# PE 31:0

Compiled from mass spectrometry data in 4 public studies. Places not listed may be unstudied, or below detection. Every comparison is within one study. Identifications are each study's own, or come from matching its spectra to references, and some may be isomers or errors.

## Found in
  cultured cells (Bacteroides fragilis); 1 study
  young adult (Caenorhabditis elegans); 1 study
  alveolar macrophages (Mus musculus); 1 study

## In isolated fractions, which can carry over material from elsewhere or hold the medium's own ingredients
  cultured cells, extracellular vesicles (Bacillus cereus); 1 study